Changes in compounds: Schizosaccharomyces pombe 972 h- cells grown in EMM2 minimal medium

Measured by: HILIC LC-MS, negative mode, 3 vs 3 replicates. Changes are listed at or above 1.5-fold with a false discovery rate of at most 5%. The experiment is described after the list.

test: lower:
UDP-glucose: 7700-fold, 3/3 agree, q=0.0001; Glutathione: 6500-fold, 3/3 agree, q=0.0001; Fructose 6-phosphate: 2000-fold, 3/3 agree, q=0.0001; Glucose 6-phosphate: 870-fold, 3/3 agree, q=4e-05; GDP-glucose: 720-fold, 2/2 agree, q=0.0001; UTP: 680-fold, 3/3 agree, q=0.0008; Phosphoglyceric acid: 480-fold, 3/3 agree, q=4e-05; Phosphoenolpyruvic acid: 480-fold, 3/3 agree, q=0.0001; GTP: 320-fold, 3/3 agree, q=0.0003; UDP-N-acetylglucosamine: 16-fold, 3/3 agree, q=0.0002; Trehalose: 4.7-fold, 3/3 agree, q=0.006; Inosine: 3.4-fold, 3/3 agree, q=0.03.

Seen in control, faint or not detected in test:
CTP: 3/3 replicates.

The two groups: 0% glucose (fasting) vs 2% glucose. Schizosaccharomyces pombe cells in glucose-free EMM2 medium (fasting) were compared with cells in standard 2% glucose EMM2. Without any glucose, division arrests immediately and the cells have a short chronological lifespan. Polar metabolites were measured by HILIC LC-MS in negative ion mode.

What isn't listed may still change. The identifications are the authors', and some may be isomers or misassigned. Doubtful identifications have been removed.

Fasting cells lose UDP-glucose, reduced glutathione, hexose phosphates, phosphoglyceric acid, phosphoenolpyruvate and the nucleoside triphosphates UTP and GTP by hundreds- to thousands-fold. CTP was not detected in fasting cells. Because fasting cells survive only briefly, part of this loss may reflect declining viability.